Polar metabolites in peripheral blood mononuclear cells of 12-month-old autoantibody-negative children

Peripheral blood mononuclear cells, a mix of lymphocytes and monocytes, were isolated from non-fasting blood of Finnish infants at 12 months of age. The infants were followed in a birth cohort of children at increased genetic risk of type 1 diabetes and were islet-autoantibody negative throughout follow-up. Polar metabolites were measured by gas chromatography–mass spectrometry after methoximation and trimethylsilylation.

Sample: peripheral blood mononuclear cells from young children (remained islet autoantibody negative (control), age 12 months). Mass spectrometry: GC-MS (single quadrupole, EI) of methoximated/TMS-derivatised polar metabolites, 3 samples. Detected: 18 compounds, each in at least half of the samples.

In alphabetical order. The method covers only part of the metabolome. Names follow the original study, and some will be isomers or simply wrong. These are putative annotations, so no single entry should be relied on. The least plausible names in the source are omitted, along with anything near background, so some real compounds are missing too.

Alanine
Aspartic acid
Citric acid
Fructose 6-phosphate
Glucose 6-phosphate
Glutamic acid
Lysine
Myristic acid
Ornithine
Palmitic acid
Phenylalanine
Phosphoenolpyruvic acid
Proline
Pyroglutamic acid
Serine
Threonine
Tyrosine
Valine

The detected compounds are mainly amino acids, glycolytic intermediates (glucose 6-phosphate, fructose 6-phosphate, phosphoenolpyruvate) and citrate from the TCA cycle, which together reflect central carbon and amino acid metabolism. Pyroglutamic acid can partly form from glutamine or glutamate during derivatisation. The cells were separated in tubes in which they sit in the donor's plasma, so residual plasma may contribute to some metabolites.